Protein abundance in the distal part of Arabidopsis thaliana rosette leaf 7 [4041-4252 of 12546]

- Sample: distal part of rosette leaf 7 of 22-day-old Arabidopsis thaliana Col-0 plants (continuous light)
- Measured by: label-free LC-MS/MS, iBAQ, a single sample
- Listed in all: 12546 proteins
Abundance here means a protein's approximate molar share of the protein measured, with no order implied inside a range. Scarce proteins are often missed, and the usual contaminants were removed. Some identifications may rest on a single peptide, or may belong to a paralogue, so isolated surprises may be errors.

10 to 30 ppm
symbol,description
AAP1,Amino acid permease 1
ABCB2,ABC transporter B family member 2
ADS3,"Palmitoyl-monogalactosyldiacylglycerol delta-7 desaturase, chloroplastic"
ADT1,"Arogenate dehydratase/prephenate dehydratase 1, chloroplastic"
AHL,"3',5'-bisphosphate nucleotidase AHL"
ALDH22A1,Aldehyde dehydrogenase 22A1
AMC1,Metacaspase-1
AP5M,AP-5 complex subunit mu
At1g01630,Putative polyphosphoinositide binding protein
At1g02020,Nitroreductase family protein
At1g03900,Uncharacterized protein At1g03900
At1g07080,At1g07080/F10K1_15
At1g16860,Uncharacterized membrane protein At1g16860
At1g18660,(thale cress) hypothetical protein
At1g23100,Protein groES
At1g27385,Uncharacterized protein At1g27385
At1g29370,GBF-interacting protein 1 N-terminal domain-containing protein
At1g29980,Uncharacterized protein T1P2.9
At1g33780,"Electron transporter, putative (DUF179)"
At1g44920,T12C22.21 protein
At1g48110,Uncharacterized protein At1g48110
At1g49975,AT1G49975 protein
At1g53120,RNA-binding S4 domain-containing protein
At1g66520,"Methionyl-tRNA formyltransferase, mitochondrial"
AT1G67580,
At1g68220,Aerobic coproporphyrinogen-III oxidase (DUF1218)
At1g75560,CCHC-type domain-containing protein
At1g75790,Sks18
At1g80630,(thale cress) hypothetical protein
At2g02570,Nucleic acid binding/RNA binding protein
At2g15860,DUF7798 domain-containing protein
At2g18990,Thioredoxin domain-containing protein 9 homolog
At2g20940,DUF1279 domain-containing protein
At2g21860,At2g21860/F7D8.18
At2g23120,Expressed protein
At2g23930,Probable small nuclear ribonucleoprotein G
At2g26210,Uncharacterized protein At2g26210
At2g27730,"Uncharacterized protein At2g27730, mitochondrial"
At2g32600,At2g32600/T26B15.16
At2g38000,Chaperone protein dnaJ-like protein
At2g38610,KH domain-containing protein At2g38610
AT2G40316,
At2g42770,Expressed protein
At2g43630,Nucleusenvelope protein
At2g46220,NTF2-like domain-containing protein
At3g01850,Ribulose-phosphate 3-epimerase
At3g10130,"Heme-binding-like protein At3g10130, chloroplastic"
AT3G11450,
At3g13410,2-C-methyl-D-erythritol 4-phosphate cytidylyltransferase
At3g13845,(thale cress) hypothetical protein
At3g18940,Uncharacterized protein At3g18940
At3g19800,"Large ribosomal RNA subunit accumulation protein YCED homolog 2, chloroplastic"
At3g21215,RRM domain-containing protein
At3g21950,S-adenosyl-L-methionine-dependent methyltransferases superfamily protein
At3g24530,AAA-type ATPase family protein / ankyrin repeat family protein
At3g27230,At3g27230
At3g28720,(thale cress) hypothetical protein
At3g45770,"Enoyl-[acyl-carrier-protein] reductase, mitochondrial"
At3g46220,E3 UFM1-protein ligase 1 homolog
At3g52610,GATA zinc finger protein
AT3G56430,
At3g62790,NADH dehydrogenase [ubiquinone] iron-sulfur protein 5-B
At4g04320,Malonyl-CoA decarboxylase family protein
At4g09520,Uncharacterized protein AT4g09520
At4g10050,Protein phosphatase methylesterase 1
At4g13500,At4g13500
At4g14930,(thale cress) hypothetical protein
At4g16180,Uncharacterized protein
At4g16800,"Probable enoyl-CoA hydratase 2, mitochondrial"
At4g19150,Ankyrin repeat family protein
At4g23620,"Ribosomal protein L25/Gln-tRNA synthetase, anti-codon-binding domain-containing protein"
At4g26210,Copia-like retroelement pol polyprotein
At4g32900,peptidyl-tRNA hydrolase
At4g32940,Vacuolar-processing enzyme gamma-isozyme
At4g33110,S-adenosyl-L-methionine-dependent methyltransferases superfamily protein
At4g38420,AT4G38420 protein
At4g39880,Large ribosomal subunit protein uL23m
At5g01200,(thale cress) hypothetical protein
At5g02280,Trafficking protein particle complex subunit
At5g03370,acylphosphatase
At5g07910,Leucine-rich repeat (LRR) family protein
At5g11910,Alpha/beta-Hydrolases superfamily protein
At5g13720,Uncharacterized protein At5g13720
At5g14170,SWI/SNF complex component SNF12 homolog
At5g14430,Probable methyltransferase PMT9
At5g14720,Uncharacterized protein At5g14720
At5g16040,At5g16040
AT5G22340,
At5g23400,(thale cress) hypothetical protein
At5g38890,At5g38890
AT5G42000,
At5g45670,GDSL esterase/lipase At5g45670
At5g47330,Uncharacterized protein
At5g48370,HotDog ACOT-type domain-containing protein
At5g53070,Large ribosomal subunit protein bL9c
At5g58110,AT5g58110/k21l19_90
At5g58640,(thale cress) hypothetical protein
At5g58770,Dehydrodolichyl diphosphate synthase 2
At5g59480,Putative ripening-related protein-like
At5g61220,(thale cress) hypothetical protein
At5g64430,At5g64430
At5g64880,(thale cress) hypothetical protein
At5g65250,Transmembrane protein
AT5G66860,
At5g67130,PI-PLC X domain-containing protein At5g67130
At5g67490,"Succinate dehydrogenase assembly factor 4, mitochondrial"
AUX1,Auxin transporter protein 1
BASS4,"Probable sodium/metabolite cotransporter BASS4, chloroplastic"
BGAL3,Beta-galactosidase 3
BIG,Auxin transport protein BIG
CBSDUF2,DUF21 domain-containing protein At4g14230
CIPK25,CBL-interacting serine/threonine-protein kinase 25
CKL11,Casein kinase 1-like protein 11
CLPX1,"CLP protease regulatory subunit CLPX1, mitochondrial"
COG4,Conserved oligomeric Golgi complex subunit 4
COG5,Conserved oligomeric Golgi complex subunit 5
COI1,Coronatine-insensitive protein 1
CPRD49,GDSL esterase/lipase CPRD49
CRWN4,Protein CROWDED NUCLEI 4
CSN2,COP9 signalosome complex subunit 2
CSY3,"Citrate synthase 3, peroxisomal"
CYP21-1,Peptidyl-prolyl cis-trans isomerase CYP21-1
CYP71,Peptidyl-prolyl cis-trans isomerase CYP71
CYP90A1,"3beta,22alpha-dihydroxysteroid 3-dehydrogenase"
CYS5,Cysteine proteinase inhibitor 5
DELTA-OAT,"Ornithine aminotransferase, mitochondrial"
DHDPS2,"4-hydroxy-tetrahydrodipicolinate synthase 2, chloroplastic"
DRP2A,Dynamin-2A
EIF4G,Eukaryotic translation initiation factor 4G
emb1303,
EMB1796,"Pentatricopeptide repeat-containing protein At3g49240, mitochondrial"
emb2742,
ESP1,
EXL4,Protein EXORDIUM-like 4
FAHD1,"Oxaloacetate tautomerase FAHD1, mitochondrial"
FER,Receptor-like protein kinase FERONIA
FPGS2,Folylpolyglutamate synthase
FREE1,Protein FREE1
GMT1,Glycosylinositol phosphorylceramide mannosyl transferase 1
GPX3,"Probable glutathione peroxidase 3, mitochondrial"
GRH1,GRR1-like protein 1
GRV2,DnaJ homolog subfamily C GRV2
HIPP09,Heavy metal-associated isoprenylated plant protein 9
HSP90-4,Heat shock protein 90-4
ILL2,IAA-amino acid hydrolase ILR1-like 2
IPUT1,Inositol phosphorylceramide glucuronosyltransferase 1
IQM1,IQ domain-containing protein IQM1
KIN13B,Kinesin-like protein KIN-13B
MED4,Mediator of RNA polymerase II transcription subunit 4
MINE1,"Cell division topological specificity factor homolog, chloroplastic"
MSRB3,Peptide methionine sulfoxide reductase B3
MSRB5,Peptide methionine sulfoxide reductase B5
MTR4,DExH-box ATP-dependent RNA helicase DExH9
NADK2,"NAD kinase 2, chloroplastic"
NAPRT2,Nicotinate phosphoribosyltransferase 2
NATA1,L-ornithine N5-acetyltransferase NATA1
ndhD,"NAD(P)H-quinone oxidoreductase chain 4, chloroplastic"
NHL12,NDR1/HIN1-like protein 12
NPSN13,Novel plant SNARE 13
NRPB8A,DNA-directed RNA polymerases II and V subunit 8A
NUDT15,"Nudix hydrolase 15, mitochondrial"
NUP62,Nuclear pore complex protein NUP62
OBGL,"GTP-binding protein OBGC, chloroplastic"
OMR1,"Threonine dehydratase biosynthetic, chloroplastic"
PAE5,Pectin acetylesterase 5
PAP18,Purple acid phosphatase 18
PATROL1,Protein unc-13 homolog
PDLP2,Plasmodesmata-located protein 2
PDS5C,Sister chromatid cohesion protein PDS5 homolog C
PER39,Peroxidase 39
PIRL4,Plant intracellular Ras-group-related LRR protein 4
PLC1,Phosphoinositide phospholipase C 1
PLP2,Patatin-like protein 2
PMD1,Peroxisomal and mitochondrial division factor 1
PME1,Pectinesterase 1
PPCS1,Phosphopantothenate--cysteine ligase 1
PSAH2,"Photosystem I reaction center subunit VI-2, chloroplastic"
PUB20,U-box domain-containing protein 20
PUR3,"Phosphoribosylglycinamide formyltransferase, chloroplastic"
PUX3,Plant UBX domain-containing protein 3
PVA21,Vesicle-associated protein 2-1
PVA42,Vesicle-associated protein 4-2
RABA1A,Ras-related protein RABA1a
RABA1D,Ras-related protein RABA1d
RABA5C,Ras-related protein RABA5c
RANGAP2,RAN GTPase-activating protein 2
RFS6,Probable galactinol--sucrose galactosyltransferase 6
RPI1,Probable ribose-5-phosphate isomerase 1
RPP1C,Large ribosomal subunit protein P1y
S-ACP-DES5,"Stearoyl-[acyl-carrier-protein] 9-desaturase 5, chloroplastic"
SAC7,Phosphoinositide phosphatase SAC7
SAE1B-2,
SCPL19,Serine carboxypeptidase-like 19
SDH2-2,"Succinate dehydrogenase [ubiquinone] iron-sulfur subunit 2, mitochondrial"
SIP1-1,Aquaporin SIP1-1
SMU1,Suppressor of mec-8 and unc-52 protein homolog 1
SPT6,Transcription elongation factor SPT6 homolog
SRX,"Sulfiredoxin, chloroplastic/mitochondrial"
STP1,Sugar transport protein 1
TET7,Tetraspanin-7
TET8,Tetraspanin-8
TRX9,Thioredoxin H9
TRZ2,"tRNase Z TRZ2, chloroplastic"
TTM3,Triphosphate tunnel metalloenzyme 3
U1A,U1 small nuclear ribonucleoprotein A
U2AF65B,Splicing factor U2af large subunit B
UBA2,Ubiquitin-activating enzyme E1 2
URH2,Probable uridine nucleosidase 2
VAMP727,Vesicle-associated membrane protein 727
VPS18,Vacuolar sorting protein 18
WDL4,Protein WVD2-like 4
WEB1,Protein WEAK CHLOROPLAST MOVEMENT UNDER BLUE LIGHT 1